PC P-38:3

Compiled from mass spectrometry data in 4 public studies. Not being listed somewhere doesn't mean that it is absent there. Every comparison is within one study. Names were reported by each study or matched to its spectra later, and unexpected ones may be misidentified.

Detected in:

heart left ventricle (Homo sapiens) — 1 study
breast milk (Homo sapiens) — 1 study
blood plasma (Homo sapiens) — 1 study
liver (Mus musculus) — 1 study